## Stem versus root small molecules in Oldenlandia corymbosa

Oldenlandia corymbosa is a small herb of the coffee family (Rubiaceae), closely related to the medicinal O. diffusa. Stems and roots were separated at the stem–root junction from nursery-grown plants at flowering, with each sample pooled from six plants. Extracts were measured by targeted LC-MS/MS in positive-ion mode.

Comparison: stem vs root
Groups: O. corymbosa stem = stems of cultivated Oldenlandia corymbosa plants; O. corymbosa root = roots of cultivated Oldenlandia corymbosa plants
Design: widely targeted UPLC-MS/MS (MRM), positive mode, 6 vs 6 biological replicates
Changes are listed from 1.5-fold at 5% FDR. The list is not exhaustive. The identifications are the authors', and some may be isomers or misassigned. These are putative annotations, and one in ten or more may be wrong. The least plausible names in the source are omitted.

Of 34 compounds compared, 9 were higher and 15 lower in “O. corymbosa stem” than in “O. corymbosa root”.

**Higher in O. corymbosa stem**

| metabolite | fold change |
| --- | --- |
| Neochlorogenic acid | 110× |
| Asperuloside | 10× |
| Acetoxypaederoside | 8.9× |
| 1-Hydroxy-2-methylanthraquinone (tentative) | 3.9× |
| Benzoic acid | 2.5× |
| Dehydroscandoside | 2.2× |
| Geniposide | 1.7× |

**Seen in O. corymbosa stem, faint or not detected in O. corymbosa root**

| metabolite | replicates detected |
| --- | --- |
| Rutin | 6/6 |
| Putrescine | 6/6 |

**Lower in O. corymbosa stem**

| metabolite | fold change |
| --- | --- |
| 1,3-Dihydroxy-2-methoxymethyl-9,10-anthraquinone (tentative) | 280× |
| Munjistin | 130× |
| 1-Hydroxy-3-methoxyanthraquinone | 63× |
| Carnitine | 27× |
| Betaine | 15× |
| Apigenin 7-glucoside (tentative) | 9.2× |
| Scopoletin (tentative) | 7.8× |
| Epicatechin | 4.8× |
| Nicotianamine | 4.2× |
| 2-Aminoadipic acid | 3.8× |
| Methylasperuloside | 3.1× |
| Pipecolic acid | 1.9× |
| Agmatine | 1.6× |
| N-Acetylputrescine | 1.6× |

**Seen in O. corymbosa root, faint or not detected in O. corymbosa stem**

| molecule | replicates detected |
| --- | --- |
| 4-Hydroxycinnamic acid | 6/6 |

Roots carry far more of several anthraquinones, including 1,3-dihydroxy-2-methoxymethyl-anthraquinone (277-fold), munjistin (125-fold) and 1-hydroxy-3-methoxyanthraquinone (63-fold), together with more betaine and carnitine. Stems are higher in neochlorogenic acid (114-fold) and the iridoid glycosides asperuloside and acetoxypaederoside. Rutin was detected only in stems.